== Positive-mode metabolite profile of safflower rhizosphere soil under three cropping systems in Yunnan ==

Rhizosphere soil of flowering safflower (Carthamus tinctorius) was sampled from plots at three sites in Yunnan, China. The sites were a soybean–safflower rotation at Chenghai, a tobacco–safflower rotation at Longpan, and safflower under an apple orchard at Lijiang. Metabolites were surveyed by untargeted reverse-phase LC-MS in positive ion mode. Site and cropping system vary together, so the groups also differ in soil type and local climate.

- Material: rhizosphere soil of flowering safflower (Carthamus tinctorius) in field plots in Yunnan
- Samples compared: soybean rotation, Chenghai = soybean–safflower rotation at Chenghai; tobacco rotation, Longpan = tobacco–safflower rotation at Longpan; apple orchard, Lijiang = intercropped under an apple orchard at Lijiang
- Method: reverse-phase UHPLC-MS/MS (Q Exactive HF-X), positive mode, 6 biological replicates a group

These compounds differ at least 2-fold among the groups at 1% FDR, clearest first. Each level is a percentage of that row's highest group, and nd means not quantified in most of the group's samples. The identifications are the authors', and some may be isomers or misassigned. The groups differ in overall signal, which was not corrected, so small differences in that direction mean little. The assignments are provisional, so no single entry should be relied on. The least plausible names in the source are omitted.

name,"soybean rotation, Chenghai","tobacco rotation, Longpan","apple orchard, Lijiang"
Serine,6,100,27
Leu-Glu,6,58,100
Glu-Leu,7,68,100
LPC 18:3,11,11,100
LPC 18:1,15,37,100
Glycerophosphocholine,8,100,58
Guanine,100,11,11
LPE 16:1,10,44,100
LPE 18:2,6,36,100
LPC 18:2,25,29,100
Betaine,31,100,86
Adenine,100,30,29
Choline,29,88,100
Xanthine,100,34,28
Gly-Pro,100,71,33
5'-Methylthioadenosine,23,94,100
LPC 18:0,46,18,100
Trehalose,50,100,47
Proline,100,51,35

Lysophospholipids, namely LPC 18:0, 18:1, 18:2 and 18:3 and LPE 16:1 and 18:2, peak at Lijiang, together with the dipeptides Leu-Glu and Glu-Leu. The purine bases guanine, adenine and xanthine are highest at Chenghai. Serine and glycerophosphocholine peak at Longpan.